# Metabolites detected by GC-MS in lactic acid bacteria-fermented Undaria pinnatifida (wakame) slurry

Salted leaves of the brown seaweed Undaria pinnatifida (wakame) were rinsed, homogenized with water into a slurry and sterilized. The slurry was then fermented for 48 hours at 37 °C with lactic acid bacteria starters, including a milk starter dominated by Streptococcus and a kimchi starter dominated by Lactiplantibacillus. Polar and semi-polar metabolites were extracted, chemically derivatized and identified by gas chromatography–mass spectrometry. The list combines all slurry groups and gives no amounts.

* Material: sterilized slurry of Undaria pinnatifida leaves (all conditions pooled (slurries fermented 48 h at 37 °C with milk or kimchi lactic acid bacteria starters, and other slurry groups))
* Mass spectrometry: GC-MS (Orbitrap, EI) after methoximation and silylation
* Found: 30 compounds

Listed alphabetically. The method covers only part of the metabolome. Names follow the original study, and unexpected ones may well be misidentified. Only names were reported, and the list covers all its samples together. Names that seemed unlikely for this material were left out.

* 4-Hydroxyphenyllactic acid
* Adenosine
* Alanine
* Asparagine
* Aspartic acid
* Citric acid
* EPA
* Glucose
* Glutamic acid
* Glycerophosphoric acid
* Glycine
* Isofucosterol
* Lactic acid
* Loliolide
* Malic acid
* Mannose
* MG 16:0
* MG 18:0
* Phenylalanine
* Phenyllactic acid
* Phytol
* Pyroglutamic acid
* Pyruvic acid
* Ribose
* Serine
* Stearidonic acid
* Threonine
* Thymine
* Uracil
* Xylose

Phenyllactic acid and 4-hydroxyphenyllactic acid are typical products of aromatic amino acid metabolism by lactic acid bacteria, and they appear alongside lactic acid. The seaweed contributes stearidonic acid and EPA, phytol from chlorophyll, and loliolide, a lactone formed when carotenoids break down. The sterol annotated as isofucosterol is an isomer of fucosterol, the main sterol of brown algae, and the two may not be reliably distinguished by this method.